Title: Named semi-polar metabolites in leaves of wild tomato Solanum habrochaites LA1777

Leaves of Solanum habrochaites LA1777 were stripped of glandular trichomes by brushing under liquid nitrogen, and the organic extract was analysed by reversed-phase liquid chromatography with high-resolution mass spectrometry. Named features include the sesquiterpene acid bergamotenoic acid, typical of this wild accession, the steroidal glycoalkaloid tomatine and free fatty acids.

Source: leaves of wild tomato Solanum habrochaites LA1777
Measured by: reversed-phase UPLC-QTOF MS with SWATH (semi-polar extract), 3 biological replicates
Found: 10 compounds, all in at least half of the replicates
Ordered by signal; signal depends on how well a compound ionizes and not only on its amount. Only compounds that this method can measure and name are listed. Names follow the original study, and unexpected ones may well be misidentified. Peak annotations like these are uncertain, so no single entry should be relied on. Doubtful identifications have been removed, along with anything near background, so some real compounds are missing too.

endo-beta-Bergamoten-12-oic acid
Tomatine
Dehydrotomatine
Myristic acid
Linoleic acid
Palmitic acid
Linolenic acid
Oleic acid
Stearic acid
FA 16:2

Bergamotenoic acid, a trichome-made sesquiterpene acid, leads this leaf list ahead of tomatine and dehydrotomatine; brushing does not remove all trichomes or their exudate, so trichome-derived compounds persist in the leaf fraction.